Palmitoleoyl ethanolamide

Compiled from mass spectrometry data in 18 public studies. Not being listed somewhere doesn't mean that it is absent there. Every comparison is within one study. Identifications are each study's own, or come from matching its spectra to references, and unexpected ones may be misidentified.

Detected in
* liver (Mus musculus): 2 studies
* blood serum (Mus musculus): 2 studies
* feces (Bos taurus): 1 study
* epidermis (Epinephelus fuscoguttatus x Epinephelus lanceolatus): 1 study
* blood serum (Homo sapiens): 1 study
* vagina (Homo sapiens): 1 study
* HCT116 cells (Homo sapiens): 1 study
* saliva (Homo sapiens): 1 study
* feces (Homo sapiens): 1 study
* oral squamous cell carcinoma (Mus musculus): 1 study
* heart left ventricle (Mus musculus): 1 study
* feces (Mus musculus): 1 study
* cecal contents (Mus musculus): 1 study
* epididymal white adipose tissue (Mus musculus): 1 study
* skeletal muscle (Mus musculus): 1 study
* visceral white adipose tissue (Mus musculus): 1 study
* hippocampus (Mus musculus): 1 study
* cecal contents (Rattus norvegicus): 1 study

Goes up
* left ventricular myocardium of male C57BL/6J mice; myocardial ischemia-reperfusion (infarct border zone) vs sham: 2.9-fold (n=8)
* skeletal muscle of adult male C57BL/6J mice; high-fat diet vs standard diet, NQO1 transgenic: 1.6-fold (n=5)
* visceral white adipose tissue of adult male C57BL/6J mice; high-fat diet vs standard diet, NQO1 transgenic: 2.3-fold (n=5)